Bile acids in feces of healthy C57BL/6J mice

Feces were collected from C57BL/6J mice before they received 2% dextran sulfate sodium (DSS) in drinking water, a standard chemical model of acute ulcerative colitis. This baseline sample was quantified for bile acids by targeted LC-MS/MS against reference standards. Mice make muricholic acids in the liver, and gut bacteria deconjugate primary bile acids and convert them into secondary forms such as deoxycholic and lithocholic acid before excretion.

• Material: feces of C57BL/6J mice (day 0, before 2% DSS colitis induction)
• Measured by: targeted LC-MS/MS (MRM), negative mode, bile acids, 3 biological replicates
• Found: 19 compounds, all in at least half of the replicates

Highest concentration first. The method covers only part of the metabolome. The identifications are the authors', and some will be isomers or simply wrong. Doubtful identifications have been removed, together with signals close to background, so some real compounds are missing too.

• omega-Muricholic acid
• beta-Muricholic acid
• Deoxycholic acid
• Lithocholic acid
• Hyodeoxycholic acid
• alpha-Muricholic acid
• 6-Ketolithocholic acid
• 7-Ketodeoxycholic acid
• Tauro-beta-muricholic acid
• Tauro-alpha-muricholic acid
• Taurocholic acid
• Ursodeoxycholic acid — found in 2 of 3
• Tauro-omega-muricholic acid
• Dehydrolithocholic acid
• Chenodeoxycholic acid
• Taurochenodeoxycholic acid
• 7-Ketolithocholic acid
• Taurodeoxycholic acid
• Tauroursodeoxycholic acid

Free, unconjugated bile acids lead the list, headed by omega-muricholic acid, a bacterial product of beta-muricholic acid, followed by beta-muricholic and deoxycholic acid. Taurine conjugates, the form secreted in bile, rank low, consistent with extensive bacterial deconjugation in the mouse gut.